**Plasma metabolites on day 21 versus day 10 of experimental autoimmune myocarditis in vehicle-treated mice (HILIC negative mode)**

Male BALB/c mice were immunized on days 0 and 7 with a cardiac alpha-myosin heavy chain peptide in complete Freund's adjuvant to induce autoimmune myocarditis, and they were gavaged with water three times a week. Separate groups were bled on day 10, early in the disease, and on day 21, around the usual peak of cardiac inflammation in this model.

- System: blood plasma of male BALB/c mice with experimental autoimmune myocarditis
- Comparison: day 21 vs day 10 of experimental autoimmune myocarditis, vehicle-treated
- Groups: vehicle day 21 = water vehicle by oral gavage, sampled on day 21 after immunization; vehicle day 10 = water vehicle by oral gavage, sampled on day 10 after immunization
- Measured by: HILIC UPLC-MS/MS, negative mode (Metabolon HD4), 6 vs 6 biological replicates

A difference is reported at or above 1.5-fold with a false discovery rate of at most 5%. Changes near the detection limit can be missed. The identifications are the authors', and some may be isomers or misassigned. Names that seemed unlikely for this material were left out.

Of 101 compounds tested, none was higher and 1 lower in “vehicle day 21” than in “vehicle day 10”.

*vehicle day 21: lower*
- Sebacic acid; 6.3×, 6/6 agree

Sebacic acid, a ten-carbon dicarboxylic acid, fell. Its fall was just as clear in metformin-treated mice on day 21, so it follows time since immunization rather than treatment.